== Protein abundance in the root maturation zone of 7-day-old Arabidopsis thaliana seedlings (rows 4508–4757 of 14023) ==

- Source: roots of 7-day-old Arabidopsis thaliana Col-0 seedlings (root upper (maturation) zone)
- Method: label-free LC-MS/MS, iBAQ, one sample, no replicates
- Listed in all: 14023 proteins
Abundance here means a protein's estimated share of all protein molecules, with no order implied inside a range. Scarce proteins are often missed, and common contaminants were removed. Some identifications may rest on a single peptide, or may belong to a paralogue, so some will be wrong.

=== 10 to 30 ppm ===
4-coumarate--CoA ligase 4 (4CL4) [Q9LU36]; Katanin p60 ATPase-containing subunit A1 (AAA1) [Q9SEX2]; Acyl-CoA-binding domain-containing protein 1 (ACBP1) [Q9SM23]; Acyl-CoA hydrolase 2 (ACH2) [F4HU51]; Actin-depolymerizing factor 4 (ADF4) [Q9ZSK3]; Arogenate dehydratase 3, chloroplastic (ADT3) [Q9ZUY3]; Protein AE7 (AE7) [Q9C9G6]; Endoplasmic reticulum oxidoreductin-2 (AERO2) [Q7X9I4]; Alpha-galactosidase 1 (AGAL1) [Q9FT97]; Protein argonaute 2 (AGO2) [Q9SHF3]; Histidine-containing phosphotransfer protein 3 (AHP3) [Q9SAZ5]; Amidase 1 (AMI1) [Q9FR37]; Annexin D4 (ANN4) [Q9ZVJ6]; Rac-like GTP-binding protein ARAC1 (ARAC1) [Q38902]; Probable arabinosyltransferase ARAD1 (ARAD1) [Q6DBG8]; Actin-related protein 3 (ARP3) [Q9SAF1]; T1N6.14 protein (At1g01730) [AT1G01730]; Putative BPI/LBP family protein At1g04970 (At1g04970) [Q9MAU5]; NAD-dependent epimerase/dehydratase domain-containing protein (At1g09490) [AT1G09490]; TRAF-type domain-containing protein (At1g09920) [AT1G09920]; rRNA biogenesis protein RRP36 (At1g12650) [AT1G12650]; E3 ubiquitin-protein ligase At1g12760 (At1g12760) [Q9LN71]; Uncharacterized protein At1g15400 (At1g15400) [Q9XI29]; AT1G17100; F18O14.9 (At1g19370) [AT1G19370]; Alcohol dehydrogenase-like 1 (At1g22430) [Q9SK86].
BSD domain-containing protein (At1g26300) [AT1G26300]; Ubiquitin system component Cue protein (At1g27752) [AT1G27752]; (thale cress) hypothetical protein (At1g47820) [AT1G47820]; NADH dehydrogenase [ubiquinone] 1 beta subcomplex subunit 10-A (At1g49140) [Q9M9B4]; CREG-like beta-barrel domain-containing protein (At1g51560) [AT1G51560]; Ubiquitin-conjugating enzyme family protein (At1g51730) [AT1G51730]; Probable LRR receptor-like serine/threonine-protein kinase At1g53430 (At1g53430) [C0LGG8]; Translation initiation factor eIF2B subunit alpha (At1g53880) [AT1G53880]; ZCW7 (At1g59600) [AT1G59600]; Transcription elongation factor SPT6-like (At1g63210) [Q9CAM1]; At1g68680 (At1g68680) [AT1G68680]; Threonylcarbamoyladenosine tRNA methylthiotransferase (At1g72090) [AT1G72090]; MICOS complex subunit Mic10 (At1g72170) [AT1G72170]; Uncharacterized membrane protein At1g75140 (At1g75140) [Q9FRK5]; Probable eukaryotic translation initiation factor 5-2 (At1g77840) [Q9S825]; Uncharacterized protein At2g19340 (At2g19340) [AT2G19340]; Transmembrane protein (At2g23940) [AT2G23940]; AFG1-like ATPase family protein (At2g25530) [AT2G25530]; Probable transcriptional regulatory protein At2g25830 (At2g25830) [O82314]; AT2G36360 protein (At2g36360) [AT2G36360]; Expressed protein (At2g36410) [AT2G36410]; Putative guanylate binding protein (At2g38840) [AT2G38840]; Uncharacterized protein (At2g42310) [AT2G42310]; glucose-6-phosphate 1-epimerase (At3g01590) [AT3G01590]; Ribulose-phosphate 3-epimerase (At3g01850) [AT3G01850]; Uncharacterized protein (At3g03560) [AT3G03560].
(thale cress) hypothetical protein (At3g04500) [AT3G04500]; AT3G12915; (thale cress) hypothetical protein (At3g13845) [AT3G13845]; Alpha/beta-Hydrolases superfamily protein (At3g15650) [AT3G15650]; LYR motif-containing protein At3g19508 (At3g19508) [Q1G3M2]; Probable histone H2A.2 (At3g20670) [Q9LHQ5]; AT3G24420; AT3G26780; Beta-galactosidase (At3g27930) [AT3G27930]; Transducin family protein / WD-40 repeat family protein (At3g33530) [AT3G33530]; (thale cress) hypothetical protein (At3g47610) [AT3G47610]; (thale cress) hypothetical protein (At3g51010) [AT3G51010]; tRNA (guanine(37)-N(1))-methyltransferase 1 (At3g56120) [Q93YU6]; FAM192A/Fyv6 N-terminal domain-containing protein (At3g62140) [AT3G62140]; Uncharacterized protein At4g03200 (At4g03200) [AT4G03200]; (thale cress) hypothetical protein (At4g08690) [AT4G08690]; AT4G10360 protein (At4g10360) [AT4G10360]; Ribosome maturation factor (At4g10970) [AT4G10970]; Maspardin (At4g12230) [AT4G12230]; AT4G15020; Adenylyl cyclase (At4g15640) [AT4G15640]; Berberine bridge enzyme-like 21 (At4g20840) [Q9SVG3]; Organic solute transporter ostalpha protein (DUF300) (At4g21570) [AT4G21570]; SWIB complex BAF60b domain-containing protein (At4g22360) [AT4G22360]; Metallo-beta-lactamase family protein (At4g33540) [AT4G33540]; Cell wall integrity/stress response component-like protein (At4g39840) [AT4G39840].
acylphosphatase (At5g03370) [AT5G03370]; aspartyl aminopeptidase (At5g04710) [AT5G04710]; V-SNARE coiled-coil homology domain-containing protein (At5g05570) [AT5G05570]; Heparanase-like protein 1 (At5g07830) [Q9FF10]; COX assembly mitochondrial protein (At5g16060) [AT5G16060]; peptidyl-tRNA hydrolase (At5g16870) [AT5G16870]; (thale cress) hypothetical protein (At5g27330) [AT5G27330]; GDSL esterase/lipase At5g37690 (At5g37690) [Q9FHQ1]; AT5G40660; AT5G42090; GDSL esterase/lipase At5g45920 (At5g45920) [Q6NMR9]; Uncharacterized protein At5g46230 (At5g46230) [AT5G46230]; HAD-superfamily hydrolase, subfamily IG, 5'-nucleotidase (At5g48960) [AT5G48960]; Non-lysosomal glucosylceramidase (At5g49900) [AT5G49900]; Transport inhibitor response 1-like protein (At5g49980) [Q9LTX2]; AT5G50150 protein (At5g50150) [AT5G50150]; 28S ribosomal S34 protein (At5g52370) [AT5G52370]; Uncharacterized protein (At5g53030) [AT5G53030]; Uncharacterized protein (At5g53800) [AT5G53800]; glucan endo-1,3-beta-D-glucosidase (At5g55180) [AT5G55180]; AT5G58740; AT5G59840; Complex I assembly factor TIMMDC1, mitochondrial (At5g63000) [AT5G63000]; Autophagy-related protein 16 (ATG16) [Q6NNP0]; Ubiquitin-like modifier-activating enzyme atg7 (ATG7) [Q94CD5]; Homeobox-leucine zipper protein ATHB-9 (ATHB-9) [O04292].
Mitochondrial inner membrane protease ATP23 (ATP23) [Q9SRP6]; Auxilin-related protein 1 (AUXI1) [Q9SU08]; Bax inhibitor 1 (BI-1) [Q9LD45]; BAHD acyltransferase BIA1 (BIA1) [O23393]; Protein BOLA1, chloroplastic (BOLA1) [Q682I1]; BRCC36A [AT1G80210]; Probable beta-D-xylosidase 2 (BXL2) [Q94KD8]; bZIP transcription factor 30 (BZIP30) [Q9SIG8]; Callose synthase 10 (CALS10) [Q9SJM0]; Calmodulin-binding transcription activator 2 (CAMTA2) [Q6NPP4]; Calmodulin-binding transcription activator 3 (CAMTA3) [Q8GSA7]; SNF1-related protein kinase regulatory subunit gamma-1-like (CBSCBS2) [Q9CAR3]; Vacuolar fusion protein CCZ1 homolog B (CCZ1B) [C0Z274]; Cell division control protein 48 homolog E (CDC48E) [Q9LZF6]; Chitin elicitor receptor kinase 1 (CERK1) [A8R7E6]; Cation/H(+) antiporter 17 (CHX17) [Q9SUQ7]; ATP-dependent Clp protease proteolytic subunit 4, chloroplastic (CLPP4) [Q94B60]; Probable calcium-binding protein CML35 (CML35) [P30188]; Dephospho-CoA kinase (COAE) [Q9ZQH0]; Conserved oligomeric Golgi complex subunit 4 (COG4) [Q8L838]; Cysteine-rich receptor-like protein kinase 29 (CRK29) [Q8S9L6]; Peptidyl-prolyl cis-trans isomerase CYP38, chloroplastic (CYP38) [Q9SSA5]; Peptidyl-prolyl cis-trans isomerase CYP65 (CYP65) [Q9FJX0]; CYP705A25 [AT1G50560]; Cytochrome P450 71B28 (CYP71B28) [Q9SAE3]; DDB1- and CUL4-associated factor homolog 1 (DCAF1) [Q9M086].
Glycerol-3-phosphate dehydrogenase [NAD(+)] 1, chloroplastic (DHAPRD) [Q9SCX9]; Deoxyhypusine synthase (DHS) [Q9FI94]; DUF724 domain-containing protein 1 (DUF1) [Q9ZVT1]; NAD-capped RNA hydrolase DXO1 (DXO1) [Q8RY73]; Eukaryotic translation initiation factor 4G (EIF4G) [Q76E23]; DnaJ protein ERDJ3A (ERDJ3A) [Q9SR96]; Pre-mRNA-splicing factor ATP-dependent RNA helicase DEAH1 (ESP3) [Q8VY00]; Electron transfer flavoprotein-ubiquinone oxidoreductase, mitochondrial (ETFQO) [O22854]; Stearoyl-[acyl-carrier-protein] 9-desaturase 7, chloroplastic (FAB2) [O22832]; Dehydrogenase/reductase SDR family member FEY (FEY) [F4JJR8]; Peptidyl-prolyl cis-trans isomerase FKBP20-1 (FKBP20-1) [Q9M2S7]; Berberine bridge enzyme-like 3 (FOX1) [Q9FZC4]; Ferric reduction oxidase 2 (FRO2) [P92949]; ATP-dependent zinc metalloprotease FTSH 10, mitochondrial (FTSH10) [Q8VZI8]; Probable galacturonosyltransferase 9 (GAUT9) [Q9FWA4]; Golgin candidate 6 (GC6) [B0F9L4]; Alpha-glucosidase 2 (GCS2) [Q84M89]; Glycerol-3-phosphate dehydrogenase [NAD(+)] GPDHC1, cytosolic (GPDHC1) [O22216]; Probable L-gulonolactone oxidase 6 (GULLO6) [O81032]; Biotin--protein ligase 1, chloroplastic (HCS1) [Q9SL92]; Histone deacetylase 6 (HDA6) [Q9FML2]; Hydroxyproline O-galactosyltransferase HPGT1 (HPTG1) [Q94F27]; Zinc finger CCCH domain-containing protein 37 (HUA1) [Q941Q3]; Iron-sulfur assembly protein IscA, chloroplastic (ISCA) [Q9XIK3]; 2-C-methyl-D-erythritol 4-phosphate cytidylyltransferase, chloroplastic (ISPD) [P69834]; Protein IWS1 homolog 1 (IWS1) [F4ICK8].
Jacalin-related lectin 9 (JAL9) [F4IB95]; SNF1-related protein kinase catalytic subunit alpha KIN11 (KIN11) [P92958]; Kinesin-like protein KIN-14E (KIN14E) [Q9FHN8]; L-cysteine desulfhydrase (LCD) [Q9M1R1]; Lipoyl synthase, mitochondrial (LIP1) [Q9ZWT1]; Lipoyl synthase, chloroplastic (LIP1P) [Q8LEE8]; Leucine-rich repeat protein 1 (LRR1) [Q9FPJ5]; Membrane protein of ER body 2 (MEB2) [F4KFS7]; Mitochondrial intermembrane space import and assembly protein 40 homolog (MIA40) [Q8GYJ4]; Multiple organellar RNA editing factor 5, chloroplastic/mitochondrial (MORF5) [Q9C7Y2]; Transcription termination factor MTERF4, chloroplastic (MTERF4) [Q9ZT96]; Membrane-anchored ubiquitin-fold protein 1 (MUB1) [Q9MAB9]; N-terminal acetyltransferase B complex catalytic subunit NAA20 (NAA20) [Q8LGI8]; Probable nicotianamine synthase 4 (NAS4) [Q9C7X5]; Neutral ceramidase 2 (NCER2) [Q304B9]; DNA polymerase II subunit B4 (NF-YB11) [Q9ZQH2]; Cysteine desulfurase 1, chloroplastic (NFS2) [Q93WX6]; NifU-like protein 1, chloroplastic (NIFU1) [Q93W77]; Notchless protein homolog (NLE1) [Q9FLX9]; Nucleolar complex-associated protein 2 (NOC2) [Q9ZPV5]; Protein NOI4 (NOI4) [O22633]; Protein NRT1/ PTR FAMILY 2.11 (NPF2.11) [Q9LV10]; Novel plant SNARE 13 (NPSN13) [Q9LRP1]; Protein NTM1-like 9 (NTL9) [F4JN35]; Nudix hydrolase 26, chloroplastic (NUDT26) [Q9CAF2]; Nuclear pore complex protein NUP1 (NUP1) [Q9CAF4].
Mitochondrial metalloendopeptidase OMA1 (OMA1) [Q9FLI5]; Purple acid phosphatase 22 (PAP22) [Q8S340]; Probable inactive purple acid phosphatase 29 (PAP29) [Q9FMK9]; Patellin-5 (PATL5) [Q9M0R2]; PWWP domain-containing protein 3 (PDP3) [Q9FNE4]; Peroxidase 11 (PER11) [Q96519]; Phytyl ester synthase 1, chloroplastic (PES1) [Q9ZVN2]; Plant intracellular Ras-group-related LRR protein 6 (PIRL6) [O64566]; LIM domain-containing protein PLIM2b (PLIM2B) [Q1ECF5]; Probable pectinesterase/pectinesterase inhibitor 51 (PME51) [Q9LXD9]; Probable pectinesterase/pectinesterase inhibitor 61 (PME61) [Q9FK05]; POLA2 [AT1G67630]; Potassium transporter 13 (POT13) [Q8LPL8]; Potassium transporter 7 (POT7) [Q9FY75]; Serine/threonine-protein phosphatase PP2A-5 catalytic subunit (PP2A5) [O04951]; Soluble inorganic pyrophosphatase 4 (PPA4) [Q9LFF9]; Serine/threonine-protein phosphatase PP-X isozyme 1 (PPX1) [P48529]; Pirin-like protein 2 (PRN2) [Q9ZW82]; U-box domain-containing protein 41 (PUB41) [Q0WUF6]; Ras-related protein RABC2a (RABC2A) [O49841]; RNA-binding motif protein 25 (RBM25) [Q8VY15]; Cytoplasmic 60S subunit biogenesis factor REI1 homolog 1 (REIL1) [Q8H1G5]; Replication factor C subunit 1 (RFC1) [Q9C587]; Probable galactinol--sucrose galactosyltransferase 1 (RFS1) [Q84VX0]; E3 ubiquitin-protein ligase RGLG5 (RGLG5) [Q8LB88]; DEAD-box ATP-dependent RNA helicase 10 (RH10) [Q8GY84].
DEAD-box ATP-dependent RNA helicase 13 (RH13) [Q93Y39]; Replication protein A 14 kDa subunit A (RPA3A) [Q9LXK1]; Large ribosomal subunit protein uL13x (RPL13AC) [Q9SVR0]; Large ribosomal subunit protein bL21c (RPL21) [P51412]; Large ribosomal subunit protein bL9c (RPL9) [P25864]; 26S proteasome non-ATPase regulatory subunit 13 homolog A (RPN9A) [Q8RWF0]; Small ribosomal subunit protein eS17w (RPS17D) [Q9LZ17]; Small ribosomal subunit protein eS8y (RPS8B) [Q9FIF3]; Small ribosomal subunit protein uS9c (RPS9) [Q9XJ27]; Serine/arginine-rich splicing factor RSZ22A (RSZ22A) [Q9SJA6]; 1,4-alpha-glucan-branching enzyme 2-2, chloroplastic/amyloplastic (SBE2.2) [Q9LZS3]; Serine carboxypeptidase-like 27 (SCPL27) [Q9SFB5]; Serine carboxypeptidase-like 51 (SCPL51) [Q67Y83]; Exocyst complex component SEC10a (SEC10a) [X5JA13]; Exocyst complex component SEC3A (SEC3A) [Q9SX85]; Exocyst complex component SEC6 (SEC6) [Q94AI6]; Structural maintenance of chromosomes protein 2-1 (SMC2-1) [Q9C5Y4]; Nonsense-mediated mRNA decay factor SMG7 (SMG7) [A9QM73]; Signal peptide peptidase-like 3 (SPPL3) [Q4V3B8]; Starch synthase 1, chloroplastic/amyloplastic (SS1) [Q9FNF2]; Transcription factor STKL1 (STKL1) [Q8LG05]; Sucrose synthase 4 (SUS4) [Q9LXL5]; Protein trichome birefringence-like 41 (TBL41) [F4IWA8]; Transcription factor TCP8 (TCP8) [Q9C518]; Tetraspanin-3 (TET3) [Q9M1E7]; THO complex subunit 2 (THO2) [F4IAT2].
Receptor-like kinase TMK3 (TMK3) [Q9SIT1]; Microtubule-associated protein TORTIFOLIA1 (TOR1) [Q9T041]; TPR2 [AT1G04130]; Inorganic pyrophosphatase TTM1 (TTM1) [Q9C9B9]; Tubulin alpha-1 chain (TUBA1) [P11139]; UDP-glycosyltransferase TURAN (TUN) [Q8L7M0]; Arogenate dehydrogenase 2, chloroplastic (TYRAAT2) [Q9LMR3]; Probable ubiquitin-conjugating enzyme E2 16 (UBC16) [Q9FWT2]; UDP-glycosyltransferase 71D1 (UGT71D1) [O82383]; UDP-glycosyltransferase 76E4 (UGT76E4) [Q9STE3]; Inositol hexakisphosphate and diphosphoinositol-pentakisphosphate kinase VIP2 (VIP2) [Q84WW3]; Vacuolar protein-sorting-associated protein 33 homolog (VPS33) [Q94KJ7]; Vacuolar protein sorting-associated protein 36 (VPS36) [Q9FF81]; Vacuolar protein sorting-associated protein 9A (VPS9A) [Q9LT31]; WD repeat-containing protein 26 homolog (WDR26) [Q9FNN2]; Protein XAP5 CIRCADIAN TIMEKEEPER (XCT) [Q8H110].